Title: Cryptochlorogenic acid

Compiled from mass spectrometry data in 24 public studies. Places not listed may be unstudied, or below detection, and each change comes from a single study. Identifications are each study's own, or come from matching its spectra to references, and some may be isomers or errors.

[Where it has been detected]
  leaf (Camellia sinensis) | 2 studies
  fruit and vegetable juice (Malus domestica with Brassica oleracea with Rubus fruticosus with Citrus aurantiifolia with Zingiber officinale) | 2 studies
  leaf (Achillea millefolium) | 1 study
  leaf (Ageratum conyzoides) | 1 study
  leaf (Aldama filifolia) | 1 study
  leaf (Arctium lappa) | 1 study
  leaf (Baccharis albilanosa) | 1 study
  leaf (Baccharis glaziovii) | 1 study
  leaf (Baccharis organensis) | 1 study
  leaf (Bidens pilosa) | 1 study
  leaf (Blanchetia heterotricha) | 1 study
  root (Brassica rapa) | 1 study
  leaf (Calea cuneifolia) | 1 study
  tea infusion (Camellia sinensis) | 1 study
  leaf (Chimonobambusa quadrangularis) | 1 study
  leaf (Chronopappus bifrons) | 1 study
  leaf (Chuquiraga spinosa) | 1 study
  needle (Cryptomeria fortunei) | 1 study
  leaf (Cynara scolymus) | 1 study
  leaf (Dasyphyllum brasiliense) | 1 study
  leaf (Gymnanthemum amygdalinum) | 1 study
  leaf (Heterocoma gracilis) | 1 study
  urine (Homo sapiens) | 1 study
  leaf (Lychnophora salicifolia) | 1 study
  leaf (Lychnophora santosii) | 1 study
  bud (Lycium barbarum) | 1 study
  leaf (Matricaria chamomilla) | 1 study
  leaf (Nicotiana tabacum with Enterobacter hormaechei) | 1 study
  root (Nicotiana tabacum) | 1 study
  flower (Oldenlandia corymbosa) | 1 study
  fruit (Oldenlandia corymbosa) | 1 study
  leaf (Oldenlandia corymbosa) | 1 study
  stem (Oldenlandia corymbosa) | 1 study
  flower (Oldenlandia diffusa) | 1 study
  fruit (Oldenlandia diffusa) | 1 study
  leaf (Oldenlandia diffusa) | 1 study
  stem (Oldenlandia diffusa) | 1 study
  leaf (Osmanthus fragrans) | 1 study
  stem (Peucedanum praeruptorum) | 1 study
  leaf (Peucedanum praeruptorum) | 1 study
  flower (Peucedanum praeruptorum) | 1 study
  fruit (Peucedanum praeruptorum) | 1 study
  leaf (Populus deltoides) | 1 study
  phloem (Populus deltoides) | 1 study
  shoot (Secale cereale) | 1 study
  fruit (Solanum lycopersicum) | 1 study
  tuber (Solanum tuberosum) | 1 study
  leaf (Solanum tuberosum) | 1 study
  leaf (Tanacetum parthenium) | 1 study
  leaf (Vernonanthura beyrichii) | 1 study
  leaf (Vernonanthura phosphorica) | 1 study

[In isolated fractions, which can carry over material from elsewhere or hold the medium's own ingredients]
  leaf, aqueous extract (Ilex paraguariensis) | 1 study

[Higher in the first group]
  hot-water extracts of tea shoots (one bud with three leaves) of Camellia sinensis cultivar Fuding Dabaicha; white tea vs black tea processing: 1.9-fold (n=6)
  stem phloem of Populus deltoides 'Shalinyang' poplar trees; Asian longhorned beetle adult feeding (48 h) vs no beetles: 15-fold (n=3)

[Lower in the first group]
  embryos of developing Juglans mandshurica fruit; 50 vs 30 days after pollination: 2.6-fold (n=3)
  embryos of developing Juglans mandshurica fruit; 70 vs 30 days after pollination: 16-fold (n=3)
  embryos of developing Juglans mandshurica fruit; 90 vs 30 days after pollination: 91-fold (n=3)
  surface-sterilized leaves of field-grown Camellia sinensis (cultivar Zhuyeqi) tea plants; post-herbivory (6 weeks after leaf beetle feeding) vs no herbivory: 1.6-fold (n=3)
  hot-water extracts of tea shoots (one bud with three leaves) of Camellia sinensis cultivar Fuding Dabaicha; black tea vs green tea processing: 1.9-fold (n=6)
  roots of Nicotiana tabacum plants grown in rhizoboxes; chemical plus bio-organic fertilizer vs chemical fertilizer alone: 1.8-fold (n=3)

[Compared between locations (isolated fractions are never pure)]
  Oldenlandia corymbosa; fruit vs flower: 2-fold lower (n=6)
  Oldenlandia diffusa; fruit vs flower: 1.9-fold lower (n=6)
  Oldenlandia corymbosa; leaf vs root: 510-fold higher (n=6)
  Oldenlandia diffusa; leaf vs root: quantified only in O. diffusa leaf (n=6)
  Populus deltoides; phloem vs leaf, untreated trees: 23-fold lower (n=3)
  Peucedanum praeruptorum; root vs leaf, vegetative stage: 650-fold lower (n=3)
  Oldenlandia corymbosa; stem vs root: 140-fold higher (n=6)
  Oldenlandia diffusa; stem vs root: quantified only in O. diffusa stem (n=6)
  Peucedanum praeruptorum; stem vs leaf, vegetative stage: 13-fold lower (n=3)